PE 18:0_22:4

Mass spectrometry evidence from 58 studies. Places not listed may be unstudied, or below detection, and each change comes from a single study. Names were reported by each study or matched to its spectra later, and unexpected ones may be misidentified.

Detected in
- liver (Mus musculus); 5 studies
- brain (Mus musculus); 5 studies
- heart (Mus musculus); 3 studies
- HCT116 cells (Homo sapiens); 2 studies
- blood plasma (Homo sapiens); 2 studies
- blood serum (Homo sapiens); 2 studies
- blood (Homo sapiens); 1 study
- iPSC-derived brain organoids (Homo sapiens); 1 study
- colorectal tumor (Homo sapiens); 1 study
- breast cancer xenograft (Homo sapiens with Mus musculus); 1 study
- breast cancer xenograft (Homo sapiens with Mus musculus with Gallus gallus); 1 study
- LIM1215 cells (Homo sapiens); 1 study
- HEC-1-B cells (Homo sapiens); 1 study
- breast milk (Homo sapiens); 1 study
- N/TERT-1 cells (Homo sapiens); 1 study
- 786-O xenograft tumor (Homo sapiens with Mus musculus); 1 study
- SH-SY5Y cells (Homo sapiens); 1 study
- gingiva (Homo sapiens); 1 study
- meningioma (Homo sapiens); 1 study
- OVCAR-8 cells (Homo sapiens); 1 study
- 786-O cells (Homo sapiens); 1 study
- cerebral cortex (Homo sapiens); 1 study
- corpus callosum (Homo sapiens); 1 study
- PANC-1 cells (Homo sapiens); 1 study
- SW1990 cells (Homo sapiens); 1 study
- breast cancer cell lines (Homo sapiens); 1 study
- gastrocnemius muscle (Mus musculus); 1 study
- striatum (Mus musculus); 1 study
- EO771 cells (Mus musculus); 1 study
- cancer-associated adipocytes (Mus musculus); 1 study
- medial prefrontal cortex (Mus musculus); 1 study
- skin wound (Mus musculus); 1 study
- spleen B cells (Mus musculus); 1 study
- skin (Mus musculus); 1 study
- inguinal white adipose tissue (Mus musculus); 1 study
- colon (Mus musculus); 1 study
- C2C12 cells (Mus musculus); 1 study
- milk (Mus musculus); 1 study
- kidney (Mus musculus); 1 study
- bone marrow-derived megakaryocytes (Mus musculus); 1 study
- megakaryocytes (Mus musculus); 1 study
- cerebral cortex (Mus musculus); 1 study
- retina (Mus musculus); 1 study
- hippocampus (Mus musculus); 1 study
- skeletal muscle satellite cells (Ovis aries); 1 study
- cardiomyocytes (Rattus norvegicus); 1 study
- backfat (Sus scrofa); 1 study
- liver (Sus scrofa); 1 study
- blood serum (Sus scrofa); 1 study
- blubber (Tursiops truncatus); 1 study

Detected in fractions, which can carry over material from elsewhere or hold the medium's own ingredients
- Huh7 cells, Golgi apparatus (Homo sapiens); 1 study
- brain, synaptic junctions (Mus musculus); 1 study
- brain, crude synaptosomal fraction (Rattus norvegicus); 1 study
- brain, synaptosomes (Rattus norvegicus); 1 study
- brain, synaptic junctions (Rattus norvegicus); 1 study

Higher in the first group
- mouse EO771 breast cancer cells; palmitoleic acid (5 µM, 2 days) vs DMSO: 1.7x (n=3)
- kidneys of male C57BL/6J mice; ischemia-reperfusion injury (45 days) vs uninjured, young mice: 2.2x (n=3)
- kidneys of male C57BL/6J mice; ischemia-reperfusion injury (45 days) vs uninjured, aged mice: 3.2x (n=3)
- kidneys of 8-month-old female C57BL/6J mice; high-fat diet vs normal control chow: 1.6x (n=3)
- megakaryocytes from bone marrow of C57BL/6J mice; day 7 thrombopoietin culture vs freshly isolated day 0: 1.6x (n=3)
- cultured skeletal muscle satellite cells isolated from longissimus dorsi of 1-day-old Hu sheep; insulin adipogenic induction vs uninduced: 1.8x (n=6)

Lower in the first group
- megakaryocytes differentiated in culture with thrombopoietin from bone marrow cells of C57BL/6J mice; day 3 vs day 1 of megakaryocyte differentiation: quantified only in day 1 (n=3)
- megakaryocytes differentiated in culture with thrombopoietin from bone marrow cells of C57BL/6J mice; day 7 vs day 1 of megakaryocyte differentiation: quantified only in day 1 (n=3)
- liver of mice; methionine-choline deficient diet vs control diet: 1.6x (n=6)
- megakaryocytes from bone marrow of C57BL/6J mice; FSG67 vs DMSO vehicle, both 7 days with thrombopoietin: 2.2x (n=3)
- megakaryocytes from bone marrow of C57BL/6J mice; Triacsin C vs DMSO vehicle, both 7 days with thrombopoietin: 2.3x (n=3)
- biofilm-infected diabetic skin wound tissue of C57BL/6J mice; Rhein hydrogel vs vehicle: 2.2x (n=3)